## PC 38:7

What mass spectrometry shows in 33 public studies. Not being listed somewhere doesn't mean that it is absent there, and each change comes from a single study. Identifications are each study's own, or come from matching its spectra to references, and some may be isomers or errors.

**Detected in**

  blood serum (Homo sapiens): 6 studies
  liver (Mus musculus): 5 studies
  blood plasma (Homo sapiens): 4 studies
  liver (Eleutheronema tetradactylum): 2 studies
  blood plasma (Mus musculus): 2 studies
  heart (Mus musculus): 2 studies
  wing (Bombyx mori): 1 study
  young adult (Caenorhabditis elegans): 1 study
  copepodite (Calanus helgolandicus with Calanus finmarchicus): 1 study
  liver (Canis lupus familiaris): 1 study
  blood plasma (Gadus morhua): 1 study
  blood (Homo sapiens): 1 study
  neuroblastoma PDX-derived organoid cells (Homo sapiens): 1 study
  colon (Macaca fascicularis): 1 study
  gastrocnemius muscle (Mus musculus): 1 study
  hepatocytes (Mus musculus): 1 study
  ovary (Mytilus edulis): 1 study
  testis (Mytilus edulis): 1 study
  intestine (Seriola dumerili): 1 study
  ocean water column (microbial community): 1 study

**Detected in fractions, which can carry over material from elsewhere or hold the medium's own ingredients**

  liver, microsomes (Gadus morhua): 1 study
  hepatocytes, lipid droplets (Mus musculus): 1 study

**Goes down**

  human blood plasma | FH-deficient RCC vs no-tumor controls | 2× (n=10)
  liver of female mice fed a high-fat, high-fructose, cholesterol-rich diet | hepatocyte PGC-1α4 overexpression vs Alb-Cre control, females on MASLD diet | 1.8× (n=10)
  liver of male mice fed a high-fat, high-fructose, cholesterol-rich diet | hepatocyte PGC-1α4 overexpression vs Alb-Cre control, males on MASLD diet | 1.9× (n=11)